**5-oxoETE**

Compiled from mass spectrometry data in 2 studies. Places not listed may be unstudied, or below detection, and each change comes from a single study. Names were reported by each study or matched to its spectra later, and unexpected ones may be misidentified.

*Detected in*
- bronchoalveolar lavage fluid (Mus musculus) | 1 study
- placenta (Mus musculus) | 1 study
- bronchoalveolar lavage fluid (Mus musculus with Influenza A virus) | 1 study

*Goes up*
- influenza PR8 infection (19 days) vs mock (PBS, 19 days), in bronchoalveolar lavage fluid of C57BL/6 mice: 3.2x (n=4)
- influenza PR8 infection (6 days) vs mock (PBS, 19 days), in bronchoalveolar lavage fluid of C57BL/6 mice: 7.7x (n=4)
- influenza PR8 infection (9 days) vs mock (PBS, 19 days), in bronchoalveolar lavage fluid of C57BL/6 mice: 7.9x (n=4)
- influenza PR8 infection (11 days) vs mock (PBS, 19 days), in bronchoalveolar lavage fluid of C57BL/6 mice: 6x (n=4)
- influenza PR8 infection (13 days) vs mock (PBS, 19 days), in bronchoalveolar lavage fluid of C57BL/6 mice: 4x (n=3)
- influenza PR8 infection (day 6) vs PBS mock, in bronchoalveolar lavage fluid of C57BL/6 mice: 7.1x (n=5)
- influenza PR8 infection (day 9) vs PBS mock, in bronchoalveolar lavage fluid of C57BL/6 mice: 9.4x (n=5)
- influenza PR8 infection (day 11) vs PBS mock (day 11), in bronchoalveolar lavage fluid of C57BL/6 mice: 3.1x (n=5)
- influenza X31 day 3 vs mock (PBS, day 13), in bronchoalveolar lavage fluid of C57BL/6 mice: 8.9x (n=4)
- influenza X31 day 5 vs mock (PBS, day 13), in bronchoalveolar lavage fluid of C57BL/6 mice: 14x (n=4)
- influenza X31 day 7 vs mock (PBS, day 13), in bronchoalveolar lavage fluid of C57BL/6 mice: 7.9x (n=4)
- influenza PR8 day 6 vs mock (PBS, day 13), in bronchoalveolar lavage fluid of C57BL/6 mice: 10x (n=4)
- influenza PR8 day 9 vs mock (PBS, day 13), in bronchoalveolar lavage fluid of C57BL/6 mice: 8.1x (n=4)